Title: Polar metabolites detected in mouse feces by targeted HILIC LC-MS/MS

Fecal pellets were collected from healthy mice and from mice with experimental colitis that progresses to intestinal fibrosis, some of them given Jiayi Huatu Decoction, a traditional Chinese herbal formula, or other treatments. Polar metabolites were extracted and measured by hydrophilic interaction chromatography with targeted multiple reaction monitoring in positive and negative ion modes. Feces contain host-derived, diet-derived and gut-microbial metabolites together.

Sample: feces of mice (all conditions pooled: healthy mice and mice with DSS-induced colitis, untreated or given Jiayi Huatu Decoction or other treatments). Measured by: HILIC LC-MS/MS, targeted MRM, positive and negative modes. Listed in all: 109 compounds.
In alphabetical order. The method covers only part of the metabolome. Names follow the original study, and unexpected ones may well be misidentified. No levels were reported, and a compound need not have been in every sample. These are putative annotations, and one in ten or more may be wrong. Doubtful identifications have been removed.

1-Methylguanosine; 1-Methylnicotinamide; 1-Methylxanthine; 2-Aminoadipic acid; 2-Methylbutyrylcarnitine; 2-Piperidone; 3-Aminoisobutyric acid; 3-Methylhistidine; 4-Acetamidobutanoic acid; 4-Aminobenzoic acid; 5'-Deoxyadenosine; 5'-Methylthioadenosine; 5-Hydroxyindoleacetic acid; 7-Methylguanosine; 7-Methylxanthine; Adenosine; Ala-Phe; Alanine; Anserine; Anthranilic acid; Arginine; beta-Alanine; Betaine; CAR 10:0; CAR 12:0; CAR 14:0; CAR 16:0.
CAR 18:0; CAR 2:0; CAR 4:0; CAR 5:0; CAR 8:0; Carnitine; Choline; Citrulline; CMP; Creatine; Creatinine; Cystathionine; Cytidine; Deoxycytidine; Deoxyguanosine; Deoxyuridine; Dihydrothymine; Dihydrouracil; Dimethylglycine; Ethanolamine; FMN; GABA; Glutamine; Gly-Ile; Gly-Leu; Gly-Phe; Gly-Pro.
Glycerophosphocholine; Glycine; Guanidoacetic acid; Guanine; Histamine; Hypotaurine; Hypoxanthine; Ile-Ile; Indole-3-acetic acid; Indole-3-carboxylic acid; Indolelactic acid; Isoleucine; Leu-Ala; Leu-Val; Leucine; LPC 14:0; LPC 16:0; LPE 16:0; Lysine; Methionine; Methionine sulfoxide; N-Acetylgalactosamine; N-Acetylneuraminic acid; N-Acetylputrescine; N6-Acetyllysine; N6-Methyladenosine; Nicotinamide.
Ornithine; Phe-Leu; Phe-Val; Phenethylamine; Phenylalanine; Picolinic acid; Pipecolic acid; Pro-Hyp; Proline; Pseudouridine; Pyridoxamine; S-Adenosylhomocysteine; Sarcosine; Serotonin; Stachydrine; Thiamine; Thymidine; Thymine; trans-4-Hydroxyproline; Trigonelline; Tryptamine; Tryptophan; Tyramine; Tyrosine; Urea; Urocanic acid; Valine.
Xanthosine.

The detected compounds span amino acids and short dipeptides, a series of acylcarnitines from CAR 2:0 to CAR 18:0, nucleosides and nucleobases, and tryptophan derivatives such as indole-3-acetic acid, indolelactic acid and tryptamine, many of which gut bacteria can produce or modify. Stachydrine and trigonelline are plant betaines that likely come from the chow or the herbal treatment rather than from mouse metabolism. 2-Piperidone and LPE 16:0 are among the compounds detected.